## Polar metabolites in whole zebrafish larvae after hindbrain infection with Streptococcus pneumoniae versus mock injection

Zebrafish embryos at 2 days post-fertilisation were injected into the hindbrain ventricle with Streptococcus pneumoniae D39V, a model of pneumococcal meningitis, or mock-injected. At 24 hours after injection, whole larvae were pooled, and their water-soluble metabolites were extracted and profiled by GC-MS after methoximation and trimethylsilyl derivatisation. Pneumococci are fermentative bacteria that depend heavily on host sugars for growth.

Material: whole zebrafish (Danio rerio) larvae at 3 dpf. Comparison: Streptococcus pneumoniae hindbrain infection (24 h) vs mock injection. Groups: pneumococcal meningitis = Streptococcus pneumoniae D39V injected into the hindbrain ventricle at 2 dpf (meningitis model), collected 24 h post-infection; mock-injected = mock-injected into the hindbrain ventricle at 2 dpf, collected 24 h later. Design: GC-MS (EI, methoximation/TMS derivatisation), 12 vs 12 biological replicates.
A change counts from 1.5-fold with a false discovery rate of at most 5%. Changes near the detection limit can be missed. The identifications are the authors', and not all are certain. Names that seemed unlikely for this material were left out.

Of 51 compounds tested, 3 were higher and 4 lower in “pneumococcal meningitis” than in “mock-injected”.

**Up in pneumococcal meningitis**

| metabolite | fold |
| --- | --- |
| Uracil | 4-fold |
| Uridine | 1.8-fold |
| Ribose | 1.7-fold |

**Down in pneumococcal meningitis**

| compound | fold |
| --- | --- |
| Glucose | 2.6-fold |
| Glucose 6-phosphate | 1.7-fold |
| Asparagine | 1.7-fold |
| Aspartic acid | 1.5-fold |

Glucose and glucose 6-phosphate are lower in infected larvae, in line with the sugar depletion seen in the cerebrospinal fluid of meningitis patients. Uracil, uridine and ribose are higher, and asparagine and aspartic acid are lower. Whole larvae were extracted, so the measurements combine host tissue with the bacteria growing in it, and some of the changes may come from bacterial metabolism.